Title: Phosphatidylcholines, lysophosphatidylcholines and acylcarnitines in fasting serum of untrained men

Venous blood serum was taken from healthy, untrained adult men at rest after an overnight fast and a standardized diet the day before. These men were the non-athlete reference group in a study of sprinters, endurance athletes and natural bodybuilders. The serum was measured with a commercial targeted kit that uses flow-injection tandem mass spectrometry to quantify phosphatidylcholines, lysophosphatidylcholines, free carnitine and acylcarnitines against isotope-labelled standards.

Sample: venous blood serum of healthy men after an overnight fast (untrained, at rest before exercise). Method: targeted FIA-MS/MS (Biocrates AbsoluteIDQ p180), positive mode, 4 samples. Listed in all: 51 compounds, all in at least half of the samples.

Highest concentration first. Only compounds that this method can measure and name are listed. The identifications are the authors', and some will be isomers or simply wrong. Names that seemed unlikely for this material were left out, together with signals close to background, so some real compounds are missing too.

- PC 34:2
- PC 36:2
- PC 34:1
- PC 36:4
- PC 36:3
- PC 38:4
- LPC 16:0
- PC 38:6
- PC 38:5
- Carnitine
- PC 38:3
- PC 36:1
- LPC 18:2
- PC 40:6
- LPC 18:1
- PC 36:5
- PC O-38:5
- PC O-36:4
- PC O-38:4
- PC 34:3
- PC O-36:2
- PC 32:1
- PC 32:0
- PC 40:5
- PC O-34:2
- LPC 20:4
- CAR 2:0
- PC O-34:1
- PC O-38:6
- PC O-36:1
- PC 40:4
- LPC 16:1
- PC 30:0
- PC 36:0
- LPC 20:3
- PC 32:2
- LPC 17:0
- CAR 3:0
- CAR 10:0
- CAR 4:0
- CAR 8:0
- CAR 5:0
- CAR 18:1
- CAR 10:1
- CAR 16:0
- CAR 12:0
- CAR 14:1
- CAR 18:0
- CAR 18:2
- CAR 14:0
- CAR 14:2

Diacyl phosphatidylcholines lead the list, with PC 34:2 highest, followed by PC 36:2, PC 34:1 and PC 36:4. LPC 16:0 is the most abundant lysophospholipid. Among the carnitines, free carnitine far exceeds acetylcarnitine (CAR 2:0), and long-chain acylcarnitines are much lower still. Each phosphatidylcholine entry is a sum of species of the same mass, and its diacyl or ether (O-) label is assigned by convention rather than resolved.